# Afzelin

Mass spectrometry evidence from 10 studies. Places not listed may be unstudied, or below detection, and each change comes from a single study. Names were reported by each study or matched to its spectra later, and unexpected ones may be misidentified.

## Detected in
needle (Cryptomeria fortunei)  2 studies
leaf (Arabidopsis thaliana)  1 study
flower (Arabidopsis thaliana)  1 study
leaf (Camellia lanceoleosa)  1 study
leaf (Epimedium brevicornu)  1 study
leaf (Epimedium brevicornu with Aspergillus cristatus)  1 study
leaf (Ginkgo biloba)  1 study
flower bud (Malus domestica)  1 study
callus (Rhododendron bailiense)  1 study
petal (Rosa chinensis)  1 study

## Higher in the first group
after vs before solid-state fermentation with Aspergillus cristatus [Epimedium brevicornu leaf material for solid-state fermentation]: 4.5× (n=3)

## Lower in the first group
light (14 h light/10 h dark, 40 days) vs continuous darkness [seedling-derived callus of Rhododendron bailiense]: 4× (n=6)

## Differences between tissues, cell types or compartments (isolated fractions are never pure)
flower vs leaf [Camellia lanceoleosa]: 54× lower (n=3)
root vs leaf [Camellia lanceoleosa]: quantified only in leaf (n=3)
stem vs leaf [Camellia lanceoleosa]: 78× lower (n=3)